**Metabolites in developing seeds of the grain faba bean QiDou No.2 at 30 days after anthesis (negative-ion LC-MS)**

Fresh seeds were taken from pods of the grain faba bean (Vicia faba) cultivar QiDou No.2 at 30 days after flowering, during seed filling. Polar and semi-polar metabolites were extracted in methanol–water and profiled by untargeted reverse-phase LC-MS in negative-ion mode. Faba bean seeds are known for vicine, the pyrimidine glycoside behind favism, and for L-DOPA.

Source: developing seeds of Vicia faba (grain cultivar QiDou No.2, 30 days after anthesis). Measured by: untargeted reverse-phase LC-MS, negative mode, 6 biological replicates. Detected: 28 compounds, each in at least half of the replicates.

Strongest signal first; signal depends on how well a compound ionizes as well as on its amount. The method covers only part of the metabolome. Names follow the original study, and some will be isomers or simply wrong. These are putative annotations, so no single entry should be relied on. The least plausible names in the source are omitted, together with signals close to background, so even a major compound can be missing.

Vicine; Malic acid; L-Dopa 3'-glucoside; Epigallocatechin; Tyrosine; Glutamic acid; PA 18:1_18:3; PA 16:0_18:2; Gluconic acid.
DOPA; Asparagine; Histidine; PA 18:2_18:3; UDP-galactose; Raffinose; LPE 16:0; Uridine; Tryptophan.
AMP; Inosine; PA 18:3_18:3; gamma-Glu-Gln; Stachyose; PA 16:0_18:1; Ala-Pro; Glu-Arg; N-Acetylglutamic acid.
Allantoic acid.

Vicine ranks first, with L-DOPA 3'-glucoside and free DOPA also prominent, which matches the known chemistry of faba bean. Signal intensity depends on how well each compound ionizes, so rankings between different compounds are only a rough guide to amount.